**Arachidonic acid-derived and related oxylipins in LPS-stimulated chicken HD11 macrophages**

HD11 is a chicken macrophage-like cell line, transformed by an avian retrovirus, that is widely used to model poultry innate immunity. Here the cells were stimulated with bacterial lipopolysaccharide (LPS), which activates macrophages through Toll-like receptor signalling. Free polyunsaturated fatty acids and their oxidized products (oxylipins) were quantified against authentic standards by targeted LC-MS/MS. These oxylipins arise via cyclooxygenase (prostaglandins, thromboxanes), lipoxygenase (most HETEs) and cytochrome P450 (EETs, and the DiHETrEs formed from them by soluble epoxide hydrolase) routes.

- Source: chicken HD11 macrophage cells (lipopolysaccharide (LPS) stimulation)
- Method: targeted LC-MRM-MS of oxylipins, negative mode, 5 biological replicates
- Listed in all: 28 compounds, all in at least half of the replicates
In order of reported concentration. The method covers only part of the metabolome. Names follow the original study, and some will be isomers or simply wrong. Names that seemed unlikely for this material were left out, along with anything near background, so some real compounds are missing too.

- Arachidonic acid
- EPA
- Docosahexaenoic acid
- 12-HHTrE
- 9-HODE
- TXB2
- 11S-HETE
- PGD2
- 12(S)-HETE
- Coriolic acid
- 15(S)-HETE
- 9,10-DiHOME
- 5-HETE
- 9-HETE
- 13-OxoODE
- 9-OxoODE
- Prostaglandin F2alpha
- 11,12-DiHETrE
- Prostaglandin E2
- 12,13-DiHOME
- 8,9-DiHETrE
- 14,15-DiHETrE
- 8,9-EET
- 9,10-EpOME
- 5,6-DHET
- 14,15-EET
- 12,13-EpOME
- 11,12-EET

The free precursors arachidonic acid, EPA and DHA dominate by a wide margin. Among the oxidized products, cyclooxygenase outputs such as 12-HHTrE, TXB2 and PGD2, together with 9-HODE and HETEs, rank highest, as expected for LPS-activated macrophages. The cytochrome P450 epoxides (EETs, EpOMEs) and the DiHETrE diols formed from EETs are among the lowest.